Lipid composition of retroperitoneal adipose tissue from wild-type Wuzhishan pigs

Retroperitoneal fat lies behind the abdominal lining along the posterior body wall. It was collected from adult female wild-type Wuzhishan minipigs, fasted for 24 hours, which were controls for pigs lacking apolipoprotein E and the LDL receptor. Lipids were measured by C30 reversed-phase LC-MS in positive ion mode.

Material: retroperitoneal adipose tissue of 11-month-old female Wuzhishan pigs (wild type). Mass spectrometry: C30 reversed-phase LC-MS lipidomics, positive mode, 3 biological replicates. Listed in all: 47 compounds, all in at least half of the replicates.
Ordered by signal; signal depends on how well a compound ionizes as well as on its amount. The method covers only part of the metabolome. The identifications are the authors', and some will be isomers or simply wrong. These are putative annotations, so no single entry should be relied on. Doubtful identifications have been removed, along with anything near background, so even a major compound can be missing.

* TG 18:2_18:2_18:2
* TG 16:1_18:1_18:1
* TG 16:0_18:1_18:1
* TG 18:1_18:2_18:2
* TG 18:0_18:2_18:2
* TG 18:2_18:2_18:3
* TG 16:1_16:1_18:1
* TG 16:1_16:1_18:0
* PC 18:0_18:2
* TG 16:0_16:1_16:1
* TG 17:0_18:1_18:1
* TG 17:1_18:1_18:1
* TG 18:2_18:2_20:1
* TG 16:0_16:0_18:1
* TG 17:1_18:1_18:2
* DG 18:1_18:2
* DG 16:0_18:0
* DG 18:2_18:2
* DG 16:0_16:0
* DG 18:0_18:0
* PE P-18:0_20:4
* SM 18:1;O2/18:0
* SM 18:1;O2/20:0
* GlcCer 18:1;O2/22:0
* PI 18:0_20:4
* Sphinganine
* TG 16:0_16:0_17:0
* Cer 18:1;O2/16:0
* Cer 18:1;O2/22:0
* Cer 18:1;O2/23:0
* Cer 18:1;O2/18:0
* LPG 16:0
* Palmitoylethanolamide
* PC 14:0_18:2
* PE P-18:0/22:4
* LPC 18:1
* LPE 20:4
* CE 18:1
* CAR 14:0
* LPC 18:3
* LPG 18:0
* CAR 16:1
* CAR 2:0
* LPC 16:1
* CAR 14:1
* CE 18:0
* 2-Methylbutyrylcarnitine

Storage triacylglycerols dominate, led by TG 18:2_18:2_18:2 and TG 16:1_18:1_18:1. Cholesteryl esters CE 18:1 and CE 18:0 are detected only at low intensity. Intensities across classes are shaped by ionization efficiency and do not give relative amounts.